## DG 16:1_18:3

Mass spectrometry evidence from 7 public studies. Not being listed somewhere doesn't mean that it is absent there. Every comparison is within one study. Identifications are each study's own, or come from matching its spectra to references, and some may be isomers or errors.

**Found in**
shoot (Arabidopsis thaliana) — 2 studies
cultured cells (Chlamydomonas reinhardtii) — 1 study
EO771 cells (Mus musculus) — 1 study
larva (Thitarodes xiaojinensis) — 1 study
larva (Thitarodes xiaojinensis with Ophiocordyceps sinensis) — 1 study
leaf (Zea mays) — 1 study

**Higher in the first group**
mouse EO771 breast cancer cells | palmitoleic acid (5 µM, 2 days) vs DMSO | 2.1× (n=3)

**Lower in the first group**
interscapular brown adipose tissue of mice | high-MUFA diet vs low-fat diet, both at room temperature | 2.9× (n=5)
shoots of 14-day-old Arabidopsis thaliana seedlings grown in vitro | IRE1A-complemented vs ire1a ire1b double mutant, both on tunicamycin | 1.6× (n=6)